Small molecules in blood plasma of Holstein dairy cows on the day of calving (positive-ion LC-MS)

Holstein cows were housed for the three weeks before their expected calving date without chromium propionate supplementation. Chromium propionate is a trace-mineral feed supplement thought to improve insulin sensitivity. Plasma from tail-vein blood collected on the day of calving was profiled by untargeted reverse-phase LC-MS in positive-ion mode.

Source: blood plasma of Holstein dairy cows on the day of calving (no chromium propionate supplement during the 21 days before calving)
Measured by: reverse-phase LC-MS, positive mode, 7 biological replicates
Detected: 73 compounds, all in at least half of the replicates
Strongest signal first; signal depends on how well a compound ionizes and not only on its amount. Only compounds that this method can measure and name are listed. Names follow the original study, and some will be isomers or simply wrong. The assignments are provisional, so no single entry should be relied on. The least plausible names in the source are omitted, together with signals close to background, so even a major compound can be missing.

1. Phenylalanine
2. Creatine
3. Valine
4. Betaine
5. Creatinine
6. Methionine
7. Proline
8. Nicotinamide
9. Kynurenine
10. Isoleucine
11. Carnitine
12. Glutamine
13. Arginine
14. Pyroglutamic acid
15. Citrulline
16. 1-Methylhistidine
17. SDMA
18. Glutamic acid
19. 3-Hydroxyisovaleric acid
20. Lysine
21. Histidine
22. Threonine
23. 3-Ureidopropionic acid
24. N-Acetylornithine
25. Pantothenic acid
26. Indoleacrylic acid
27. Stachydrine
28. Pipecolic acid
29. Taurocholic acid
30. Thymidine
31. 3-Methylcrotonylglycine
32. N6,N6,N6-Trimethyllysine
33. 2-Hydroxybutyric acid
34. 5-Hydroxyindoleacetic acid
35. Cortisol
36. Leu-Ala
37. N-Methyllysine
38. Homoarginine
39. Methionine sulfoxide
40. Indole-3-acetic acid
41. Phenylacetylglutamine
42. Guanidoacetic acid
43. N-Acetylaspartic acid
44. N2,N2-Dimethylguanosine
45. gamma-Glu-Tyr
46. Biliverdin
47. Cytidine
48. Gly-Leu
49. gamma-Glu-Met
50. Asp-Phe
51. Kynurenic acid
52. Stearoyl ethanolamide
53. Cortisone
54. Methylimidazoleacetic acid
55. Homocitrulline
56. Ornithine
57. Aspartic acid
58. Nicotinuric acid
59. Leu-Pro
60. 5'-Methylthioadenosine
61. 4-Pyridoxic acid
62. N-Acetylneuraminic acid
63. Palmitoylethanolamide
64. N-Lactoyl-phenylalanine
65. Progesterone
66. Hypoxanthine
67. Ala-Ala
68. 5-Hydroxylysine
69. N4-Acetylcytidine
70. 5-Methyluridine
71. Retinol
72. Genistein
73. Taurochenodeoxycholic acid

Free amino acids, especially phenylalanine and valine, rank highest together with creatine, betaine and creatinine. The glucocorticoids cortisol and cortisone were detected, as were progesterone and kynurenine, which are relevant to the hormonal and immune changes around calving.